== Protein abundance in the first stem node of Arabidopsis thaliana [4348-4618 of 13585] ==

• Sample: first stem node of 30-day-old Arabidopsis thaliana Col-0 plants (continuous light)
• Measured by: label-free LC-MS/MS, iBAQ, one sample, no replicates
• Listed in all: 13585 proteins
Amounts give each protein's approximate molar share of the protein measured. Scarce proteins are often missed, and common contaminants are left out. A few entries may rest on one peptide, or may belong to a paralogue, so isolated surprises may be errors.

4348. Putative receptor-like protein kinase (At2g37050) [AT2G37050]  17 ppm
4349. FACT complex subunit SPT16 (SPT16) [O82491]  17 ppm
4350. Peptide-N(4)-(N-acetyl-beta-glucosaminyl)asparagine amidase (PNG1) [Q9FGY9]  17 ppm
4351. Ammonium transporter 2 (AMT2) [Q9M6N7]  17 ppm
4352. Protein tesmin/TSO1-like CXC 5 (TCX5) [Q9SZD1]  17 ppm
4353. Kinesin-like protein KIN-13B (KIN13B) [Q940Y8]  17 ppm
4354. acylphosphatase (At5g03370) [AT5G03370]  17 ppm
4355. FCS-Like Zinc finger 6 (FLZ6) [Q9SGZ8]  17 ppm
4356. Large ribosomal subunit protein uL3m (RPL3B) [Q9LRN8]  17 ppm
4357. Tropinone reductase homolog At2g29300 (At2g29300) [Q42182]  17 ppm
4358. Heat shock protein 90-1 (HSP90-1) [P27323]  17 ppm
4359. ADP-glucose phosphorylase (At5g18200) [Q9FK51]  17 ppm
4360. Chlorophyll synthase, chloroplastic (CHLG) [Q38833]  17 ppm
4361. Berberine bridge enzyme-like 27 (At5g44410) [Q9FI25]  17 ppm
4362. Calcium load-activated calcium channel (At5g06660) [AT5G06660]  17 ppm
4363. Pre-mRNA-processing factor 17 (At1g10580) [AT1G10580]  17 ppm
4364. Catalase-1 (CAT1) [Q96528]  17 ppm
4365. Structural maintenance of chromosomes protein 3 (SMC3) [Q56YN8]  17 ppm
4366. BRASSINOSTEROID INSENSITIVE 1-associated receptor kinase 1 (BAK1) [Q94F62]  17 ppm
4367. Subtilisin-like protease SBT2.1 (SBT2.1) [Q9SA75]  17 ppm
4368. Cell division related protein-like (At5g06110) [AT5G06110]  17 ppm
4369. Chloroplast processing peptidase (PLSP1) [Q8H0W1]  17 ppm
4370. Plant intracellular Ras-group-related LRR protein 4 (PIRL4) [Q9SVW8]  17 ppm
4371. Uncharacterized protein (At1g18060) [AT1G18060]  17 ppm
4372. Tetraspanin-20 (TOM2AH1) [Q9SVU4]  17 ppm
4373. CHCH domain-containing protein (At4g23760) [AT4G23760]  17 ppm
4374. Protein VASCULAR ASSOCIATED DEATH 1, chloroplastic (VAD1) [F4HVW5]  17 ppm
4375. Adenine nucleotide alpha hydrolases-like superfamily protein (At5g14680) [AT5G14680]  17 ppm
4376. Protein MODIFIER OF SNC1 11 (MOS11) [Q9LZ08]  17 ppm
4377. Polynucleotide adenylyltransferase family protein (At5g23690) [AT5G23690]  17 ppm
4378. Inositol phosphorylceramide glucuronosyltransferase 1 (IPUT1) [Q8GWB7]  17 ppm
4379. At4g28820 (At4g28820) [AT4G28820]  17 ppm
4380. Galacturonosyltransferase 8 (GAUT8) [Q9LSG3]  17 ppm
4381. Derlin-2.1 (DER2.1) [Q8VZ96]  17 ppm
4382. Cytochrome c oxidase subunit 1 (COX1) [P60620]  17 ppm
4383. (thale cress) hypothetical protein (At4g16710) [AT4G16710]  17 ppm
4384. Protein argonaute 2 (AGO2) [Q9SHF3]  17 ppm
4385. Probable methyltransferase PMT28 (At1g19430) [Q9LN50]  17 ppm
4386. Rhomboid-like protein 15 (RBL15) [Q8LB17]  17 ppm
4387. Chorismate mutase 2 (CM2) [Q9S7H4]  17 ppm
4388. glucan endo-1,3-beta-D-glucosidase (At3g15800) [AT3G15800]  17 ppm
4389. glucan endo-1,3-beta-D-glucosidase (At5g15870) [AT5G15870]  17 ppm
4390. Toll/interleukin-1 receptor-like protein (TIR) [Q9SSN3]  17 ppm
4391. Probable transcription factor PosF21 (POSF21) [Q04088]  17 ppm
4392. Glycine-rich protein (At3g29075) [AT3G29075]  17 ppm
4393. Probable beta-1,3-galactosyltransferase 12 (B3GALT12) [Q66GS2]  17 ppm
4394. Ubiquitin C-terminal hydrolases superfamily protein (At4g22285) [AT4G22285]  17 ppm
4395. 5'-adenylylsulfate reductase 3, chloroplastic (APR3) [P92980]  17 ppm
4396. Probable ethanolamine kinase (EMB1187) [O81024]  17 ppm
4397. Sulfhydryl oxidase 2 (QSOX2) [Q9ZU40]  17 ppm
4398. AP-4 complex subunit sigma (At2g19790) [O82201]  17 ppm
4399. TolB protein-like protein (At4g01870) [AT4G01870]  17 ppm
4400. Protein transport protein SEC23 A (SEC23A) [Q84WV4]  17 ppm
4401. Receptor-like protein kinase HERK 1 (HERK1) [Q9LX66]  17 ppm
4402. Aspartokinase 1, chloroplastic (AK1) [Q9LYU8]  17 ppm
4403. Ribosome production factor 2 homolog (At3g23620) [Q9LUG5]  17 ppm
4404. Coronatine-insensitive protein 1 (COI1) [O04197]  17 ppm
4405. Uncharacterized protein At2g22400 (At2g22400) [AT2G22400]  17 ppm
4406. Chromatin remodeling protein EBS (EBS) [F4JL28]  17 ppm
4407. Protein HIGH CHLOROPHYLL FLUORESCENCE PHENOTYPE 173, chloroplastic (HCF173) [Q8W4D6]  17 ppm
4408. Alpha-N-acetylglucosaminidase (NAGLU) [Q9FNA3]  17 ppm
4409. Ribonuclease 3 (RNS3) [P42815]  17 ppm
4410. Casein kinase 1-like protein 3 (CKL3) [Q93Z18]  17 ppm
4411. Large ribosomal subunit protein cL38 (PSRP6) [Q9FKP0]  17 ppm
4412. GDSL esterase/lipase At1g09390 (At1g09390) [O80522]  17 ppm
4413. CLP protease regulatory subunit CLPX1, mitochondrial (CLPX1) [Q9FK07]  17 ppm
4414. Uncharacterized protein At3g18940 (At3g18940) [AT3G18940]  17 ppm
4415. Calmodulin-binding transcription activator 5 (CAMTA5) [O23463]  17 ppm
4416. Protein unc-13 homolog (PATROL1) [Q8RX56]  17 ppm
4417. Kinesin-like protein KIN-14M (KIN14M) [P46864]  17 ppm
4418. C18orf8 (At3g12010) [AT3G12010]  17 ppm
4419. Probable xyloglucan 6-xylosyltransferase 5 (XXT5) [Q9CA75]  17 ppm
4420. (thale cress) hypothetical protein (At1g80890) [AT1G80890]  17 ppm
4421. Inositol 1,3,4-trisphosphate 5/6-kinase 4 (ITPK4) [O80568]  17 ppm
4422. Small ribosomal subunit protein mS47 (At4g31810) [Q8RXN4]  17 ppm
4423. AT3G15690  17 ppm
4424. Heme-binding-like protein At3g10130, chloroplastic (At3g10130) [Q9SR77]  17 ppm
4425. Serine/threonine-protein kinase STY17 (STY17) [Q8RWL6]  17 ppm
4426. Transcription elongation factor SPT6 homolog (SPT6) [A8MS85]  17 ppm
4427. ARO2 [AT5G66200]  17 ppm
4428. 21.7 kDa class VI heat shock protein (HSP21.7) [Q9FIT9]  17 ppm
4429. AT2G36360 protein (At2g36360) [AT2G36360]  17 ppm
4430. Alcohol dehydrogenase-like 7 (At5g42250) [Q9FH04]  17 ppm
4431. CobW C-terminal domain-containing protein (At1g26520) [AT1G26520]  17 ppm
4432. Cysteine and histidine-rich domain-containing protein RAR1 (RAR1) [Q9SE33]  17 ppm
4433. KH domain-containing protein (At1g33680) [AT1G33680]  17 ppm
4434. ABC transporter G family member 12 (ABCG12) [Q9C8K2]  17 ppm
4435. SUN domain-containing protein 2 (SUN2) [Q9SG79]  17 ppm
4436. IAA-amino acid hydrolase ILR1 (ILR1) [P54968]  17 ppm
4437. Mitochondrial import receptor subunit TOM20-3 (TOM20-3) [P82874]  17 ppm
4438. NDR1/HIN1-like protein 12 (NHL12) [Q9SJ54]  17 ppm
4439. Alpha-L-fucosidase 1 (FUC1) [Q8GW72]  16 ppm
4440. Polyadenylate-binding protein RBP47C (RBP47C) [Q9SX79]  16 ppm
4441. DNA-directed RNA polymerase II subunit RPB1 (NRPB1) [P18616]  16 ppm
4442. Kinesin-like protein KIN-13A (KIN13A) [Q940B8]  16 ppm
4443. Pectin lyase-like superfamily protein (At4g23500) [AT4G23500]  16 ppm
4444. Beta-adaptin-like protein C (BETAC-AD) [O81742]  16 ppm
4445. DDRGK domain-containing protein 1 (At4g27120) [Q94C53]  16 ppm
4446. Light-harvesting complex-like protein 3 isotype 2, chloroplastic (LIL3.2) [Q6NKS4]  16 ppm
4447. D-alanine-D-alanine ligase family (At3g08840) [AT3G08840]  16 ppm
4448. Sodium/proton antiporter 1 (NHD1) [Q9LT68]  16 ppm
4449. Uncharacterized protein At2g34200 (At2g34200) [AT2G34200]  16 ppm
4450. Brefeldin A-inhibited guanine nucleotide-exchange protein 2 (BIG2) [Q9LZX8]  16 ppm
4451. Vacuolar protein sorting-associated protein 55 homolog (At1g32410) [Q9AST6]  16 ppm
4452. Vacuole membrane protein KMS1 (KMS1) [Q5XF36]  16 ppm
4453. BEL1-like homeodomain protein 1 (BLH1) [Q9SJ56]  16 ppm
4454. Xyloglucan 6-xylosyltransferase 2 (XXT2) [O22775]  16 ppm
4455. Acyl-coenzyme A oxidase 2, peroxisomal (ACX2) [O65201]  16 ppm
4456. Putative lipid phosphate phosphatase 3, chloroplastic (LPP3) [Q8LFD1]  16 ppm
4457. PQ-loop repeat family protein / transmembrane family protein (At2g41050) [AT2G41050]  16 ppm
4458. ABC transporter G family member 7 (ABCG7) [Q9ZU35]  16 ppm
4459. AT4G02120  16 ppm
4460. Calcium-transporting ATPase 4, endoplasmic reticulum-type (ECA4) [Q9XES1]  16 ppm
4461. Serine/threonine protein phosphatase 2A 59 kDa regulatory subunit B' gamma isoform (B'GAMMA) [Q8RW96]  16 ppm
4462. Inositol polyphosphate multikinase alpha (IPK2a) [Q9LY23]  16 ppm
4463. PsbP C-terminal domain-containing protein (At5g27390) [AT5G27390]  16 ppm
4464. Serine/threonine-protein kinase BSK8 (BSK8) [Q9FHD7]  16 ppm
4465. Vacuolar protein sorting-associated protein 52 A (VPS52) [Q94KD3]  16 ppm
4466. Ubiquitin-conjugating enzyme E2 6 (UBC6) [P42750]  16 ppm
4467. Coatomer subunit beta-2 (At4g31490) [Q9SV20]  16 ppm
4468. Sucrose transport protein SUC4 (SUC4) [Q9FE59]  16 ppm
4469. Protein RMD5 homolog (RMD5) [Q9T075]  16 ppm
4470. Guanine nucleotide exchange factor SPIKE 1 (SPK1) [Q8SAB7]  16 ppm
4471. (thale cress) hypothetical protein (At5g10830) [AT5G10830]  16 ppm
4472. AT3g56820/T8M16_150 (At3g56820) [AT3G56820]  16 ppm
4473. Cleavage and polyadenylation specificity factor subunit 1 (CPSF160) [Q9FGR0]  16 ppm
4474. Uncharacterized protein (At5g40080) [AT5G40080]  16 ppm
4475. Sterile alpha motif (SAM) domain protein (At2g12462) [AT2G12462]  16 ppm
4476. Alkane hydroxylase MAH1 (CYP96A15) [Q9FVS9]  16 ppm
4477. Bifunctional riboflavin biosynthesis protein RIBA 1, chloroplastic (RIBA1) [P47924]  16 ppm
4478. Uncharacterized protein At2g34160 (At2g34160) [O22969]  16 ppm
4479. Probable complex I intermediate-associated protein 30 (At1g17350) [Q9LQI7]  16 ppm
4480. Mechanosensitive ion channel protein 1, mitochondrial (MSL1) [Q8VZL4]  16 ppm
4481. At5g22020 (At5g22020) [AT5G22020]  16 ppm
4482. 3-dehydroquinate synthase (At3g28760) [AT3G28760]  16 ppm
4483. Calcium-transporting ATPase 2, endoplasmic reticulum-type (ECA2) [O23087]  16 ppm
4484. S-adenosylmethionine carrier 1, chloroplastic/mitochondrial (SAMC1) [Q94AG6]  16 ppm
4485. Rubredoxin-like superfamily protein (At5g51010) [AT5G51010]  16 ppm
4486. Polygalacturonate 4-alpha-galacturonosyltransferase (GAUT1) [Q9LE59]  16 ppm
4487. Gluconokinase (At2g16790) [Q9SLE0]  16 ppm
4488. Monocopper oxidase-like protein SKS1 (SKS1) [Q8VXX5]  16 ppm
4489. Expressed protein (At2g44870) [AT2G44870]  16 ppm
4490. Golgi SNAP receptor complex member 1-2 (GOS12) [O22151]  16 ppm
4491. Inactive LRR receptor-like serine/threonine-protein kinase BIR2 (BIR2) [Q9LSI9]  16 ppm
4492. Kinesin-like protein KIN-7K, chloroplastic (KIN7K) [F4J8L3]  16 ppm
4493. Hyperosmolality-gated Ca2+ permeable channel 1.1 (OSCA1) [Q9XEA1]  16 ppm
4494. FKBP12-interacting protein of 37 kDa (FIP37) [Q9ZSZ8]  16 ppm
4495. AT1G36390  16 ppm
4496. Pentatricopeptide repeat-containing protein At4g35850, mitochondrial (At4g35850) [Q8VYR5]  16 ppm
4497. Serine/arginine-rich splicing factor SR45 (SR45) [Q9SEE9]  16 ppm
4498. GBF-interacting protein 1 (GIP1) [Q8VZS6]  16 ppm
4499. DExH-box ATP-dependent RNA helicase DExH10 (HEN2) [Q9ZVW2]  16 ppm
4500. DnaJ protein ERDJ2B (ERDJ2B) [F4JIN3]  16 ppm
4501. At5g16040 (At5g16040) [AT5G16040]  16 ppm
4502. ABC transporter B family member 4 (ABCB4) [O80725]  16 ppm
4503. Cytochrome P450 (At4g12300) [AT4G12300]  16 ppm
4504. Mitochondrial ATP-independent inner membrane protease subunit 2 (IMP1B) [Q84VZ6]  16 ppm
4505. Thymidylate kinase (ZEU1) [Q0WW55]  16 ppm
4506. DEAD-box ATP-dependent RNA helicase 35 (RH35) [Q9LU46]  16 ppm
4507. Kinesin-like protein (At1g52320) [AT1G52320]  16 ppm
4508. Carboxyl-terminal-processing peptidase 2, chloroplastic (CTPA2) [O23614]  16 ppm
4509. Aquaporin SIP1-1 (SIP1-1) [Q9M8W5]  16 ppm
4510. Probable carboxylesterase 13 (CXE13) [Q9SMM9]  16 ppm
4511. Calcineurin-binding protein 1 (CABIN1) [F4JV59]  16 ppm
4512. Flavin-containing monooxygenase FMO GS-OX2 (FMOGS-OX2) [Q94K43]  16 ppm
4513. Sequence-specific DNA binding transcription factor (At3g58630) [AT3G58630]  16 ppm
4514. ATARLB1 [AT5G52210]  16 ppm
4515. DNA-directed RNA polymerases II and V subunit 8A (NRPB8A) [O81097]  16 ppm
4516. Thylakoid ADP,ATP carrier protein, chloroplastic (TAAC) [Q9M024]  16 ppm
4517. O-fucosyltransferase 14 (OFUT14) [Q501D6]  16 ppm
4518. Inositol hexakisphosphate and diphosphoinositol-pentakisphosphate kinase VIP2 (VIP2) [Q84WW3]  16 ppm
4519. ARF guanine-nucleotide exchange factor GNL1 (GNL1) [Q9FLY5]  16 ppm
4520. AT5G42150  16 ppm
4521. Ypt/Rab-GAP domain of gyp1p superfamily protein (At4g13730) [AT4G13730]  16 ppm
4522. Transmembrane protein (At2g23940) [AT2G23940]  16 ppm
4523. non-specific serine/threonine protein kinase (At3g23310) [AT3G23310]  16 ppm
4524. Tryptophan aminotransferase-related protein 4 (TAR4) [Q93Z38]  16 ppm
4525. Glycosyltransferase-like KOBITO 1 (ELD1) [Q9C9Z9]  16 ppm
4526. Chaperone protein ClpD, chloroplastic (CLPD) [P42762]  16 ppm
4527. Expansin-A11 (EXPA11) [Q9LNU3]  16 ppm
4528. Glutathione S-transferase F12 (GSTF12) [Q9FE46]  16 ppm
4529. Structural maintenance of chromosomes protein 1 (SMC1) [Q6Q1P4]  16 ppm
4530. 6-phosphofructo-2-kinase/fructose-2,6-bisphosphatase (FKFBP) [Q9MB58]  16 ppm
4531. Small ribosomal subunit protein uS10m (RPS10) [P42797]  16 ppm
4532. Uncharacterized protein At4g03200 (At4g03200) [AT4G03200]  16 ppm
4533. AT1G27540  16 ppm
4534. Ras-related protein RABG3b (RABG3B) [O04157]  16 ppm
4535. Expansin-like A2 (EXLA2) [Q9SVE5]  16 ppm
4536. Vacuolar protein sorting-associated protein 45 homolog (VPS45) [O49048]  16 ppm
4537. Probable pectinesterase/pectinesterase inhibitor 32 (PME32) [Q9LXK7]  16 ppm
4538. BRCC36A [AT1G80210]  16 ppm
4539. (thale cress) hypothetical protein (At4g31130) [AT4G31130]  16 ppm
4540. indole-3-glycerol-phosphate synthase (At5g48220) [AT5G48220]  16 ppm
4541. Uncharacterized methyltransferase At2g41040, chloroplastic (At2g41040) [Q0WPT7]  16 ppm
4542. Aminopeptidase (DUF3754) (At3g19340) [AT3G19340]  16 ppm
4543. Small ribosomal subunit protein uS17y (RPS11B) [O65569]  16 ppm
4544. Homoarginine-6-hydroxylase 2-ODD-C23.1 (2ODDC23.1) [Q84MB6]  16 ppm
4545. Chorismate mutase 1, chloroplastic (CM1) [P42738]  16 ppm
4546. LYR motif-containing protein At3g19508 (At3g19508) [Q1G3M2]  16 ppm
4547. At4g33625 (At4g33625) [AT4G33625]  16 ppm
4548. Large ribosomal subunit protein eL33x (RPL35AD) [P51422]  16 ppm
4549. At3g52390 (At3g52390) [AT3G52390]  16 ppm
4550. Phosphoinositide phospholipase C 1 (PLC1) [Q39032]  16 ppm
4551. Small ribosomal subunit protein bS16m/bS16c (RPS16-2) [Q9LTS6]  16 ppm
4552. AAA-type ATPase family protein (At2g18330) [AT2G18330]  16 ppm
4553. Histidine-containing phosphotransfer protein 2 (AHP2) [Q9ZNV8]  16 ppm
4554. NADPH-dependent oxidoreductase 2-alkenal reductase (AER) [Q39172]  16 ppm
4555. Probable methyltransferase PMT17 (At4g10440) [Q9SZX8]  16 ppm
4556. NADPH-dependent pterin aldehyde reductase (At1g10310) [Q9SY73]  16 ppm
4557. Putative RNA-binding protein (At3g07810) [AT3G07810]  16 ppm
4558. Phosphoglycerate mutase-like protein 2 (At1g58280) [F4IBB2]  16 ppm
4559. U2 small nuclear ribonucleoprotein B'' 2 (At1g06960) [Q8H1S6]  15 ppm
4560. AT5G59840  15 ppm
4561. Uncharacterized protein At4g02860 (At4g02860) [AT4G02860]  15 ppm
4562. Calcium-dependent mitochondrial ATP-magnesium/phosphate carrier protein 1 (APC1) [Q9FLS8]  15 ppm
4563. RRM domain-containing protein (At2g46780) [AT2G46780]  15 ppm
4564. Proteasome activator subunit 4 (PA200) [F4JC97]  15 ppm
4565. Coatomer subunit zeta (At1g15370) [AT1G15370]  15 ppm
4566. G-box-binding factor 1 (GBF1) [P42774]  15 ppm
4567. Diacylglycerol kinase 7 (DGK7) [F4JQ95]  15 ppm
4568. UDP-glycosyltransferase 75C1 (UGT75C1) [Q0WW21]  15 ppm
4569. 50S ribosomal protein L27 (At2g16930) [AT2G16930]  15 ppm
4570. Accelerated cell death 11 (ACD11) [O64587]  15 ppm
4571. (thale cress) hypothetical protein (At3g09580) [AT3G09580]  15 ppm
4572. Putative MO25-like protein At5g47540 (At5g47540) [Q9FGK3]  15 ppm
4573. Probable phosphoinositide phosphatase SAC9 (SAC9) [Q7XZU0]  15 ppm
4574. Alpha/beta-Hydrolases superfamily protein (At1g74640) [AT1G74640]  15 ppm
4575. ADP-ribosylation factor GTPase-activating protein AGD12 (AGD12) [Q9FVJ3]  15 ppm
4576. Protein CYSTEINE-RICH TRANSMEMBRANE MODULE 9 (CYSTM9) [Q9LHJ3]  15 ppm
4577. Protein phosphatase 1 regulatory inhibitor subunit PPP1R7 homolog (At5g19680) [Q84WJ9]  15 ppm
4578. Splicing factor SF3a60 homolog (ATO) [Q9FG01]  15 ppm
4579. Oleoyl-acyl carrier protein thioesterase 2, chloroplastic (FATA2) [Q9SV64]  15 ppm
4580. 1,4-dihydroxy-2-naphthoyl-CoA synthase, peroxisomal (MENB) [Q8GYN9]  15 ppm
4581. AT5G50150 protein (At5g50150) [AT5G50150]  15 ppm
4582. Conserved oligomeric Golgi complex subunit 6 (COG6) [Q6NMI3]  15 ppm
4583. AT1G51805  15 ppm
4584. Sphingoid long-chain bases kinase 2, mitochondrial (LCKB2) [O82359]  15 ppm
4585. ABC transporter I family member 10 (ABCI10) [Q8H1R4]  15 ppm
4586. Probable starch synthase 4, chloroplastic/amyloplastic (SS4) [Q0WVX5]  15 ppm
4587. Thioredoxin H1 (TRX1) [P29448]  15 ppm
4588. NAD(P)H-quinone oxidoreductase subunit 1, chloroplastic (ndhA) [Q37165]  15 ppm
4589. Tubulin-folding cofactor E (TFCE) [Q8GRL7]  15 ppm
4590. Transcription factor KUA1 (KUA1) [Q9LVS0]  15 ppm
4591. Cell wall / vacuolar inhibitor of fructosidase 1 (C/VIF1) [F4HWQ8]  15 ppm
4592. Peroxisomal and mitochondrial division factor 1 (PMD1) [Q9LXR8]  15 ppm
4593. Ran-binding protein M homolog (RANBPM) [F4HYD7]  15 ppm
4594. COX19-2 [AT1G69750]  15 ppm
4595. Inner membrane protein ALBINO3, chloroplastic (ALB3) [Q8LBP4]  15 ppm
4596. Probable NAD(P)H dehydrogenase (quinone) FQR1-like 1 (At4g27270) [Q6NQE2]  15 ppm
4597. Glutamyl-tRNA reductase-binding protein, chloroplastic (GLUTRBP) [Q9LU39]  15 ppm
4598. DUF7733 domain-containing protein (At5g52420) [AT5G52420]  15 ppm
4599. Rac-like GTP-binding protein ARAC10 (ARAC10) [O82481]  15 ppm
4600. Putative kinesin light chain (At2g31240) [AT2G31240]  15 ppm
4601. ACT domain-containing protein ACR3 (ACR3) [O49285]  15 ppm
4602. Myb-like protein X (At4g33740) [AT4G33740]  15 ppm
4603. Ras-related protein RABG3d (RABG3D) [Q9C820]  15 ppm
4604. At4g34412 (At4g34412) [AT4G34412]  15 ppm
4605. Protein RISC-INTERACTING CLEARING 3'-5' EXORIBONUCLEASE 2 (RICE2) [Q9FNG3]  15 ppm
4606. Peroxidase 16 (PER16) [Q96518]  15 ppm
4607. 3-methyl-2-oxobutanoate hydroxymethyltransferase 1, mitochondrial (KPHMT1) [O82357]  15 ppm
4608. Actin-depolymerizing factor 5 (ADF5) [Q9ZNT3]  15 ppm
4609. Probable metal-nicotianamine transporter YSL6 (YSL6) [Q6R3K6]  15 ppm
4610. Membrane-anchored ubiquitin-fold protein 1 (MUB1) [Q9MAB9]  15 ppm
4611. Calcium-dependent protein kinase 32 (CPK32) [Q6NLQ6]  15 ppm
4612. Small ribosomal subunit protein uS12m (RPS12) [P92532]  15 ppm
4613. Protein phosphatase 2C and cyclic nucleotide-binding/kinase domain-containing protein (At2g20050/At2g20040) [Q9SL76]  15 ppm
4614. NHL domain-containing protein (At2g01410) [AT2G01410]  15 ppm
4615. L-ornithine N5-acetyltransferase NATA1 (NATA1) [Q9ZV05]  15 ppm
4616. Methionine aminopeptidase 1D, chloroplastic/mitochondrial (MAP1D) [Q9FV50]  15 ppm
4617. Shewanella-like protein phosphatase 2 (SLP2) [Q944L7]  15 ppm
4618. Isoamylase 2, chloroplastic (ISA2) [Q8L735]  15 ppm